## Fecal metabolites of mice given capsaicin versus placebo for four weeks (negative-ion LC-MS)

Specific pathogen-free mice received capsaicin or a placebo for four weeks, and their feces were profiled by untargeted negative-mode liquid chromatography–mass spectrometry. Capsaicin, the pungent alkaloid of chili peppers, activates the TRPV1 ion channel, but the study finds that its effect on blood glucose acts through changes in the gut microbiota, independently of TRPV1 signaling. Fecal metabolites reflect diet, host secretions and microbial metabolism together.

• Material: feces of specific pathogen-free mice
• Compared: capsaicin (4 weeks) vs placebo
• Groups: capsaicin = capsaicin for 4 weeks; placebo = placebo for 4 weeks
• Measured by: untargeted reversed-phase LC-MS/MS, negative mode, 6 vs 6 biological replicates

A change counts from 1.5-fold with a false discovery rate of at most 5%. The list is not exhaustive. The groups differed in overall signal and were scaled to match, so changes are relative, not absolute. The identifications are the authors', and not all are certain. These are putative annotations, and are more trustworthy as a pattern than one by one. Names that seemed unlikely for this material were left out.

Of 63 compounds tested, 1 was higher and 7 lower in “capsaicin” than in “placebo”.

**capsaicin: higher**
molecule,fold,replicates_agreeing
Uric acid,2.3x,6/6

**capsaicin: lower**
name,fold,replicates_agreeing
Leu-Pro,4.4x,6/6
Aspartic acid,3.4x,6/6
Glutamic acid,2.9x,6/6
Gly-Leu,2.7x,6/6
Glutaric acid,2.6x,6/6
Pantothenic acid,2.5x,6/6
Hypoxanthine,2.1x,6/6

Most of the shifts are decreases under capsaicin: aspartic and glutamic acid and the dipeptides Leu-Pro and Gly-Leu, along with pantothenic acid, glutaric acid and hypoxanthine. Uric acid rises.